Polar metabolites annotated in heads of adult male Drosophila melanogaster (HILIC LC-MS, positive ion mode)

Heads were collected from wild-type male fruit flies at a young (3-day) and an older (30-day) adult age. Each extract was made from a batch of ten pooled heads and analysed by hydrophilic-interaction liquid chromatography coupled to high-resolution tandem mass spectrometry in positive ion mode. Peaks were annotated by matching spectra to standards and then extending annotations through metabolic reaction partners. Both ages are combined here into one list of detected compounds.

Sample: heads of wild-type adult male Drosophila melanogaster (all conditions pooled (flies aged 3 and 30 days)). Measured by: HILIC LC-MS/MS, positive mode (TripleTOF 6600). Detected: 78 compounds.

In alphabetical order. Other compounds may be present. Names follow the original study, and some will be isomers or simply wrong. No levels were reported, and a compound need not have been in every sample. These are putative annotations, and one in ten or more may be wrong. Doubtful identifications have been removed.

2-Ethoxyethanol or Isoleucine or Leucine; 3'-AMP or AMP; 3'-GMP or GMP; 4'-Phosphopantothenic acid; 4-Guanidinobutanal or Histamine; 4-Methylaminobutyric acid or Valine or 5-Aminopentanoic acid; Adenine; Adenosine 3',5'-diphosphate or ADP or Adenylyl sulfate; ADP-ribose; Alanine or Sarcosine; Arginine; Asparagine or 3-Ureidopropionic acid or N-Carbamoylsarcosine; Aspartic acid; Betaine; Biopterin; cAMP; CAR 16:0; CAR 2:0; Carnitine; CDP-choline; CDP-ethanolamine or 4'-Phosphopantothenoylcysteine; cGMP or GMP; CMP; Cytidine; Cytosine; Deoxycytidine.
FAD; Fructose 6-phosphate or Glucose 1-phosphate or Glucose 6-phosphate; Fructose or Rhamnonic acid or Fuconic acid; GABA; GDP; GDP-glucose or GDP-mannose; Glucose or Fructose; Glucose or Mannose; Glutamic acid; Glutamine or Pyroglutamic acid; Glutathione; Glutathione disulfide; Glycerol 2-phosphate or Glycerol 3-phosphate or Glycerol 1-phosphate; Glycerol 3-phosphate; Glycerophosphocholine; Glycerophosphoethanolamine or N-Amidinoaspartic acid or Tauropine; Glycine; GMP; Guanosine; Hexosamine phosphate; Histamine; Histidine; IMP; Inosine; Inosine or Mannosylglyceric acid or KDN; Isoleucine or beta-Leucine or allo-Isoleucine.
Kynurenic acid; Methionine; Methionine sulfoxide; N-Acetylaspartic acid; N-Acetylglucosamine or N-Acetylmannosamine; N6-Acetyllysine; N6-Acetyllysine or N2-Acetyllysine; Nicotinic acid or Picolinic acid; Palatinose or Sucrose or Cellobiose; Pantothenic acid; Phenylalanine; Phosphocholine; Phosphoethanolamine; Proline; Pseudouridine; Pyroglutamic acid or Glutamic acid; Pyroglutamic acid or N-Acetylglutamic acid; Rhamnonic acid or Fuconic acid or Galactose; Riboflavin; S-Adenosylhomocysteine; Serine; Taurine or Pyruvic acid oxime or 2-Aminomalonic acid semialdehyde; UDP; UDP-N-acetylglucosamine; Uridine or Pseudouridine; Xanthine.

Many entries list alternatives (for example leucine or isoleucine, or glucose or fructose), because isomers that share mass and fragmentation cannot be told apart by this method. Besides amino acids, nucleotides and cofactors, the list includes histamine, which fly photoreceptors use as their neurotransmitter, along with biopterin and kynurenic acid from the pteridine and tryptophan–kynurenine pathways, both of which feed fly eye pigments. No amounts are given, so the list says only what was detected and not how much of each is present.